# 4-Imidazolone-5-propionic acid

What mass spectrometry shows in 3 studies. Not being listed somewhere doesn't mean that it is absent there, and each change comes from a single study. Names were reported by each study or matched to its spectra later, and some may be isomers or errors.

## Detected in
- cecum (Gallus gallus) [1 study]
- cecal contents (Mus musculus) [1 study]

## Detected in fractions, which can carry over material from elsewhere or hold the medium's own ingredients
- cultured cells, outer membrane vesicles (Escherichia coli) [1 study]